**Saliva metabolites in elderly versus young healthy adults (Homo sapiens), HILIC LC-MS negative mode**

Unstimulated saliva was collected in the morning after an overnight fast from healthy volunteers living in Okinawa, Japan. One group was elderly, around 76 years old, and the other young, around 30. Saliva was quenched in cold methanol, filtered to remove proteins and cells, and its small polar metabolites were measured by hydrophilic-interaction LC-MS in negative ion mode.

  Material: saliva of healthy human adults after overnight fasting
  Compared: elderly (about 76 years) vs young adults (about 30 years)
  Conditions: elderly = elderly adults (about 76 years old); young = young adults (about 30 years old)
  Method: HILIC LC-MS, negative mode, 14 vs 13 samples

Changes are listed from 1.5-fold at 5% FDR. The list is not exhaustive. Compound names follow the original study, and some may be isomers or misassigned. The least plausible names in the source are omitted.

Of 40 compounds tested, none was higher and 4 lower in “elderly” than in “young”.

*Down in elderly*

| Compound | Fold | Replicates agreeing | q |
| --- | --- | --- | --- |
| Phosphoenolpyruvic acid | 2.9-fold | 12/14 | 0.009 |
| Phosphoglyceric acid | 2.8-fold | 12/14 | 0.02 |
| Sedoheptulose 7-phosphate | 2.2-fold | 12/14 | 0.009 |
| Fructose 6-phosphate | 2-fold | 12/14 | 0.02 |

Among the metabolites lower in elderly saliva are phosphorylated intermediates of central carbon metabolism: phosphoenolpyruvate and phosphoglycerate from glycolysis, fructose 6-phosphate from glycolysis and gluconeogenesis, and sedoheptulose 7-phosphate from the pentose-phosphate pathway. Saliva carries metabolites from glands, oral cells and microbes, so these differences can't be assigned to one source. Phosphorylated intermediates are also labile, so time between collection and quenching can affect them.